Metabolites identified by negative-mode LC-MS in whole plants of the greater duckweed Spirodela polyrhiza

Whole fronds of the greater duckweed Spirodela polyrhiza were grown for a week in Hoagland's E-medium and extracted with aqueous methanol. Diploid plants of four genetically distinct strains were sampled alongside autotetraploids derived from each by colchicine-induced genome doubling. The water-soluble fraction was separated by reversed-phase liquid chromatography and analysed by mass spectrometry in negative ion mode, which favours acidic and phenolic compounds. Names are putative annotations from spectral matching and in silico fragmentation.

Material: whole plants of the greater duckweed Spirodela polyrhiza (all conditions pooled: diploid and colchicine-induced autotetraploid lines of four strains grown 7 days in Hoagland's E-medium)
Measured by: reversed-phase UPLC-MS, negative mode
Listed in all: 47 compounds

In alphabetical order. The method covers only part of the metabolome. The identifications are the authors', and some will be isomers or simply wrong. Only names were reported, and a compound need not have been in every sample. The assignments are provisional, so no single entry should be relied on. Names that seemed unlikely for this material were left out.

Apigenin acetylhexoside
Apigenin C,O-dihexoside
Apigenin C-hexoside
Apigenin C-hexoside-O-deoxyhexoside
Apigenin O-hexoside
Arabinonic acid
Caffeoyl glucose
Caffeoyl shikimic acid
Caffeoylquinic acid
Caffeoylquinic acid hexoside
Catechin or Epicatechin
Catechin or Epicatechin hexoside
cis-Aconitic acid
Citramalic acid
Citric acid
Dehydroascorbic acid
Dihydroxybenzoic acid
Feruloyl glucose
Feruloylquinic acid
G(8-O-4)G hexoside
Glutathione
Glutathione disulfide
Gred(8-5)G hexoside
Guaiacylglycerol-ferulic acid ether
Guanosine
Hexose phosphate
Hyperoside
Inosine
Kaempferol O-hexoside
Lariciresinol hexoside
Luteolin C-hexoside
Luteolin di-O-hexoside
Luteolin O-hexoside
N-Acetylphenylalanine
N-Acetyltryptophan
p-Coumaroyl glucose
p-Coumaroylquinic acid
Pantothenic acid
Pinoresinol dihexoside
Pinoresinol hexoside
Rhoifolin
Sinapoyl glucose
Trihydroxyhexadecanoic acid hexoside
UDP-hexose
Vanillic acid
Xanthine
Xanthosine

Flavonoid glycosides stand out, especially C- and O-hexosides of apigenin and luteolin, along with kaempferol and quercetin glycosides such as hyperoside. Hydroxycinnamic acid conjugates, including caffeoyl-, feruloyl- and p-coumaroylquinic acids and hydroxycinnamoyl glucose esters, sit alongside hexosides of lignans and oligolignols such as pinoresinol and lariciresinol. Redox and nucleotide metabolism are represented by glutathione, its disulfide, dehydroascorbic acid, UDP-hexose and several purine nucleosides. Many of these names are tentative class-level annotations.